# 3-Dehydroshikimic acid

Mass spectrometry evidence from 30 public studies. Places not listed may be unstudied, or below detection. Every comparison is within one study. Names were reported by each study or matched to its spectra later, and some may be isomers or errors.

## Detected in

* feces (Mus musculus) | 2 studies
* leaf (Amaranthus caudatus) | 1 study
* leaf (Amaranthus cruentus) | 1 study
* leaf (Amaranthus hypochondriacus) | 1 study
* leaf (Avena sativa) | 1 study
* leaf (Camellia sinensis) | 1 study
* cultured cells (Chlorella sp.) | 1 study
* pistil (Clematis) | 1 study
* leaf (Cucumis sativus) | 1 study
* cultured cells (Escherichia coli) | 1 study
* leaf (Ginkgo biloba) | 1 study
* hypocotyl (Glycine max with Rhizoctonia solani) | 1 study
* cultured cells (Helicobacter pylori) | 1 study
* shoot (Lavandula angustifolia) | 1 study
* cecal contents (Mus musculus) | 1 study
* leaf (Nicotiana benthamiana) | 1 study
* leaf (Nicotiana tabacum) | 1 study
* seedling shoot (Oryza sativa) | 1 study
* rhizome (Paris fargesii) | 1 study
* rhizome (Paris forrestii) | 1 study
* rhizome (Paris polyphylla) | 1 study
* rhizome (Paris polyphylla var. yunnanensis) | 1 study
* leaf (Populus deltoides) | 1 study
* phloem (Populus deltoides) | 1 study
* leaf (Salix songarica) | 1 study
* cultured cells (Salmonella enterica) | 1 study
* leaf (Solanum habrochaites) | 1 study
* glandular trichome (Solanum habrochaites) | 1 study
* leaf (Solanum lycopersicum) | 1 study
* glandular trichome (Solanum lycopersicum) | 1 study
* cultured cells (Streptomyces virginiae) | 1 study
* feces (Taeniopygia guttata) | 1 study
* leaf (Vitis vinifera) | 1 study
* cane (Vitis vinifera) | 1 study
* cultured cells (Yarrowia lipolytica) | 1 study

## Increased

* glyphosate 175 mg/kg/day (90 days) vs untreated — caecum content of female Sprague-Dawley rats — 5.5x (n=10)
* Roundup 175 mg/kg/day glyphosate equivalent (90 days) vs untreated — caecum content of female Sprague-Dawley rats — 6.5x (n=10)
* cultivar Emerald Tassels vs Coral Fountain — leaves of 2-month-old greenhouse-grown Amaranthus caudatus plants — 2.4x (n=3)

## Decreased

* antibiotic treatment vs untreated — feces of female C57BL/6J mice — 3.6x (n=8)
* Asian longhorned beetle adult feeding (48 h) vs no beetles — leaves of Populus deltoides 'Shalinyang' poplar trees — 4.6x (n=3)
* post-herbivory (6 weeks after leaf beetle feeding) vs no herbivory — surface-sterilized leaves of field-grown Camellia sinensis (cultivar Zhuyeqi) tea plants — 1.9x (n=3)

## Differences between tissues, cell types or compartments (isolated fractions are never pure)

* flower vs leaf, both from Shihezi — Salix songarica — 49x lower (n=3)
* phloem vs leaf, untreated trees — Populus deltoides — 10x lower (n=3)